**Liver metabolites of juvenile fourfinger threadfin on a control diet (HILIC LC-MS, positive mode)**

Juvenile fourfinger threadfin (Eleutheronema tetradactylum), a farmed marine fish, were fed a commercial high-protein diet without probiotic supplement for eight weeks. Whole livers were extracted with cold organic solvent and analysed by untargeted hydrophilic-interaction LC-MS in positive ion mode. These fish were the control group in a feeding trial of the probiotic Bacillus coagulans.

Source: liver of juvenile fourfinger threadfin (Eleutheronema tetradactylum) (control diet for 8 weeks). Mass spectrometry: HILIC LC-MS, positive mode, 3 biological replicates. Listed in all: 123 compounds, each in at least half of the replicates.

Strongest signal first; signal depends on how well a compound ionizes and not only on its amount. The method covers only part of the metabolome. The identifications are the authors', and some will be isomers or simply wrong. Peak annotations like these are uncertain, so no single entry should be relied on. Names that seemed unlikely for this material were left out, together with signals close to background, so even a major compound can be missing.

- Glycerophosphocholine
- Nicotinamide
- LPC 18:0
- Carnitine
- Hypoxanthine
- Arginine
- PC 16:0_22:6
- LPC 18:1
- CAR 2:0
- Adenine
- Histidine
- Creatine
- Phenylalanine
- Guanine
- N6,N6,N6-Trimethyllysine
- Sphingosine
- Valine
- Lysine
- Tyrosine
- Choline
- Lys-Val
- Pro-Leu
- LPC 18:2
- His-Leu
- Lys-Thr
- Methionine
- Betaine
- Palmitoylethanolamide
- CAR 4:0
- Gln-Lys
- Ile-Thr
- Gly-Lys
- Thymine
- dAMP
- Anserine
- Leu-Leu
- Glutamine
- Glycerophosphoethanolamine
- Ornithine
- Aspartic acid
- Kynurenine
- Phosphocholine
- Deoxyadenosine
- Urocanic acid
- His-Glu
- Glu-Ala
- 2-Aminobutyric acid
- Nicotinic acid
- AMP
- Threonine
- Adenosine
- Leu-Phe
- Lys-Ile
- Trimethylamine N-oxide
- Ala-Phe
- Ser-Phe
- Lys-Asn
- Glutarylcarnitine
- Xanthine
- Creatinine
- Ala-Pro
- CAR 16:0
- Ile-Ala
- CAR 18:1
- Uridine
- Glycerophosphoric acid
- CAR 6:0
- His-Ile
- Deoxyinosine
- LPE 18:1
- CAR 18:0
- PE 18:0_22:6
- Lys-Asp
- Trimethylamine
- Lys-Pro
- CDP-choline
- Pro-Hyp
- Leu-Met
- Gly-His
- Ala-Gln
- CAR 3:0
- Met-Thr
- Pyridoxamine
- Glu-Asn
- SM 34:1;O2
- GABA
- Ile-Trp
- Citrulline
- dCMP
- Asparagine
- CAR 14:0
- CAR 18:2
- PC 16:0_18:1
- Gly-Met
- Met-Gln
- 2-Aminoadipic acid
- N-Acetylhistidine
- NAD+
- NMN
- Glu-Thr
- Pyridoxamine 5'-phosphate
- Lys-Leu
- GMP
- PE 18:1_18:1
- Ser-Gly
- 1-Methylhistidine
- Cystine
- His-Gln
- Serine
- Glutamic acid
- NADH
- Vaccenic acid
- Coenzyme A
- Glutathione
- Thr-Thr
- Glucosamine 6-phosphate
- alpha-Tocopherol
- NADP+
- N-Acetylalanine
- Gln-Gln
- DG 18:1_18:2
- DG 18:2_18:2
- PE 16:0_18:1

Glycerophosphocholine and nicotinamide head the list. Carnitine and acetylcarnitine (CAR 2:0) also rank high, together with a series of longer acylcarnitines, which reflects the carnitine shuttle that carries fatty acids into mitochondria for oxidation. Anserine and trimethylamine N-oxide are also detected; both are characteristic of marine fish tissues.